## SQDG 34:2

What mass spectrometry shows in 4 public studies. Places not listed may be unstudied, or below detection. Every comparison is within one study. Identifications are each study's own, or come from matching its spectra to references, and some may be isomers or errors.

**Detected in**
seedling (Arabidopsis thaliana)  1 study
cultured cells (Gephyrocapsa oceanica)  1 study
leaf (Solanum lycopersicum)  1 study
ocean water column (microbial community)  1 study

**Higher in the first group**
whole 11-day-old Arabidopsis thaliana seedlings grown on agar plates | ahp2,3,5 triple mutant vs wild type, both 200 mM NaCl for 24 h | 1.7× (n=5)